## Hourly triacylglycerol profile in human plasma during a day of carbohydrate-rich meals

Healthy volunteers were primed with a day of high-carbohydrate meals and deuterated water. After a fasting blood sample they ate a carbohydrate-rich breakfast, followed later by a larger carbohydrate-rich lunch, and gave blood every hour for the rest of the day. De novo lipogenesis converts surplus carbohydrate into palmitate and related fatty acids in the liver, which are exported in triacylglycerols. Plasma triacylglycerols were measured as sum compositions by direct-infusion mass spectrometry.

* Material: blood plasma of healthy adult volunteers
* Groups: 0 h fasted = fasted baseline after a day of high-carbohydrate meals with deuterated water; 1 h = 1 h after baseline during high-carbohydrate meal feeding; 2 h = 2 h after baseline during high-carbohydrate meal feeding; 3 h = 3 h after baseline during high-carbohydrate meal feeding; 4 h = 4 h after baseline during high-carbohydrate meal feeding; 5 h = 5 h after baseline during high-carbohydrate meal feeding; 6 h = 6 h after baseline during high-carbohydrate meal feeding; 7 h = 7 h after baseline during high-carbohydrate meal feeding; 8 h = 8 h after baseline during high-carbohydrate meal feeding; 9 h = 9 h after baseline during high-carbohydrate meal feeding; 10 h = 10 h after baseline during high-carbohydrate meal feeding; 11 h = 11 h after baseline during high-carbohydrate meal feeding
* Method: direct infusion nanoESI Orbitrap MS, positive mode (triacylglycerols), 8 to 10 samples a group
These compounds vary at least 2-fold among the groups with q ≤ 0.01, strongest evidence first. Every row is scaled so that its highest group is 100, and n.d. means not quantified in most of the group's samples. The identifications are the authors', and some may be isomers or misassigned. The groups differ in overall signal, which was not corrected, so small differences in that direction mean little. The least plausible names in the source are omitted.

molecule,0 h fasted,1 h,2 h,3 h,4 h,5 h,6 h,7 h,8 h,9 h,10 h,11 h
TG 48:0,3,5,49,94,100,61,77,87,43,44,42,45
TG 46:1,4,4,44,100,98,63,82,82,47,65,66,57
TG 49:1,10,15,40,90,100,65,89,89,56,70,69,56
TG 46:2,4,11,46,100,97,57,84,79,40,56,54,46
TG 48:1,23,29,59,97,100,80,91,94,62,77,72,70
TG 48:2,28,33,61,94,100,71,92,83,55,66,63,62
TG 49:2,18,27,56,86,99,68,95,100,56,60,59,46
TG 48:3,18,23,59,95,100,67,88,78,52,63,58,57
TG 54:2,32,33,45,54,54,43,50,66,54,75,82,100
TG 54:3,43,44,47,45,45,37,41,68,53,73,77,100
TG 46:0,28,46,52,100,99,52,67,72,21,33,22,54

Short, saturated or monounsaturated species such as TG 46:1, TG 46:2, TG 48:0 and TG 48:1 climb from low fasting levels to a maximum 3–4 h after breakfast and stay raised afterwards, the pattern expected for triacylglycerols made by de novo lipogenesis. The longer TG 54:2 and TG 54:3 instead peak at the final time point. The same people were sampled repeatedly, but a few time points lack one or two participants, and meal timing shapes the curve.